## Metabolites detected in commercial Chardonnay wines from Rio Grande do Sul, Brazil (negative-mode LC-MS)

Commercial Chardonnay wines (Vitis vinifera) from the Campanha and Serra Gaúcha regions of Rio Grande do Sul, Brazil, were injected directly, without extraction, into reverse-phase UHPLC coupled to a quadrupole time-of-flight mass spectrometer in negative ionization mode. The wines came from several Geographical Indications and covered vintages from 2017 to 2024. Compounds were annotated by matching to authentic standards or to spectral libraries.

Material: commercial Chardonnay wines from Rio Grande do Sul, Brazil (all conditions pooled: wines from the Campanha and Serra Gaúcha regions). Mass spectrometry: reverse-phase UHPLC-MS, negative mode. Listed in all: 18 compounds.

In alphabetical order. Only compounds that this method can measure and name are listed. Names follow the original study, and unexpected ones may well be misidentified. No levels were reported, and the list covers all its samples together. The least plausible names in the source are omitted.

3-Hydroxy-3-methylglutaric acid
Astilbin
Caffeic acid
Caftaric acid
Citramalic acid
Coumaric acid
Coutaric acid
Dihydrokaempferol
Engeletin
Epicatechin
Ethyl caffeate
Fertaric acid
Gallic acid
Gluconic acid
Phenylalanine
Procyanidin B1
Quercetin
Tartaric acid

The annotations include hydroxycinnamoyl tartaric esters (caftaric, coutaric and fertaric acids), their free acids, and flavan-3-ols, which are part of the typical phenolic profile of a white wine. Astilbin and engeletin are dihydroflavonol rhamnosides that have been reported in white wines. Organic acids such as tartaric, citramalic and gluconic acid are also listed.